== Phe-Asn ==

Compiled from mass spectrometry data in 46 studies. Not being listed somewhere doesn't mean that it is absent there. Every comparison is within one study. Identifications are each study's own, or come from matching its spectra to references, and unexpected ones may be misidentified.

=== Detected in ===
* feces (Homo sapiens)	6 studies
* feces (Mus musculus)	4 studies
* intestinal contents (Mus musculus)	2 studies
* intestinal contents (Acrossocheilus fasciatus)	1 study
* salivary gland (Aedes aegypti)	1 study
* leaf (Arabidopsis thaliana)	1 study
* leaf (Arabidopsis thaliana with Pseudomonas syringae)	1 study
* fruiting body (Auricularia heimuer)	1 study
* cultured cells (Bacillus siamensis)	1 study
* rumen fluid (Capra hircus)	1 study
* CHO cells (Cricetulus griseus)	1 study
* intestine (Ctenopharyngodon idella)	1 study
* intestinal contents (Cyprinus carpio)	1 study
* cecal contents (Gallus gallus)	1 study
* cecum (Gallus gallus)	1 study
* jejunal contents (Gallus gallus)	1 study
* subcutaneous adipose tissue (Gallus gallus domesticus)	1 study
* vagina (Homo sapiens)	1 study
* blood plasma (Homo sapiens)	1 study
* HEK293 cells (Homo sapiens)	1 study
* diabetic foot ulcer (Homo sapiens with Staphylococcus aureus)	1 study
* AGS cells (Homo sapiens)	1 study
* saliva (Homo sapiens)	1 study
* biliary organoids (Homo sapiens)	1 study
* A2780/DDP cells (Homo sapiens)	1 study
* hepatopancreas (Macrobrachium rosenbergii)	1 study
* intestinal contents (Micropterus salmoides)	1 study
* hepatocellular carcinoma (Mus musculus)	1 study
* intestine (Mus musculus)	1 study
* gut contents (Mus musculus)	1 study
* intestinal contents (Mus musculus with Escherichia coli)	1 study
* NIH-3T3 cells (Mus musculus)	1 study
* bone marrow-derived macrophages (Mus musculus)	1 study
* leaf (Nicotiana tabacum)	1 study
* longissimus dorsi muscle (Ovis aries)	1 study

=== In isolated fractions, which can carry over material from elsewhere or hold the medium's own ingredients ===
* cell suspension culture, soluble fraction (Arabidopsis thaliana)	1 study
* cultured cells, culture medium (Enterococcus faecium)	1 study
* cultured cells, culture medium (Lacticaseibacillus rhamnosus)	1 study
* cultured cells, culture medium (Pseudarthrobacter oxydans)	1 study
* cultured cells, culture medium (Rhizopus microsporus)	1 study

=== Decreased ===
* Hypsizygus marmoreus vs none, both on a high-fat diet [feces of mice]: 2.4× (n=5)